SM 18:1;2O/22:0

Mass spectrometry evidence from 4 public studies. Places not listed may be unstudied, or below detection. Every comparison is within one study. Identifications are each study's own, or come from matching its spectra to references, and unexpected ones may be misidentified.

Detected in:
* iPSC-derived brain organoids (Homo sapiens) — 1 study
* spleen B cells (Mus musculus) — 1 study
* heart (Mus musculus) — 1 study
* kidney (Mus musculus) — 1 study